## Acetobacter ghanensis growth in Lactococcus lactis-fermented cow milk whey, 72 h vs mock

Cell-free whey left after Lactococcus lactis kefir isolates had fermented cow milk was inoculated with Acetobacter ghanensis kefir isolates or mock-inoculated and incubated at 30 °C for 72 hours. Acetic acid bacteria such as Acetobacter oxidize sugars incompletely, typically turning glucose into gluconic acid that they release into the medium. Extracellular metabolites were surveyed by flow-injection mass spectrometry.

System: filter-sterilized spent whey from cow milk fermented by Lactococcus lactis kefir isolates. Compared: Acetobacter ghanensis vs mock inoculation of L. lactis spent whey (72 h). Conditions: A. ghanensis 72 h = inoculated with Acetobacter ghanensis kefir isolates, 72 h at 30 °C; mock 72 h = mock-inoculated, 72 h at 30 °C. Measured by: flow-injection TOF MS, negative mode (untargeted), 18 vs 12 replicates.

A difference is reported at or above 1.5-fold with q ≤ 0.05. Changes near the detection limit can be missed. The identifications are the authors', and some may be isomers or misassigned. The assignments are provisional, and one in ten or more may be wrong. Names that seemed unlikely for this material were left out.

Of 38 compounds compared, 2 were higher and 2 lower in “A. ghanensis 72 h” than in “mock 72 h”.

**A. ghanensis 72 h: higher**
Gluconic acid: 5.3x, 18/18 agree, q=4e-25; 2-Isopropylmalic acid: 2x, 18/18 agree, q=4e-14.

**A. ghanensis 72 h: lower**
Proline: 4.6x, 18/18 agree, q=4e-22; Aspartic acid: 1.7x, 18/18 agree, q=1e-13.

The largest rise is in gluconic acid, the expected product of Acetobacter glucose oxidation, together with 2-isopropylmalic acid, an intermediate of leucine biosynthesis. Proline and aspartic acid decline, suggesting uptake from the spent whey. Because flow-injection analysis does not separate isomers, the gluconic acid signal may also include other hexonic acids of identical mass.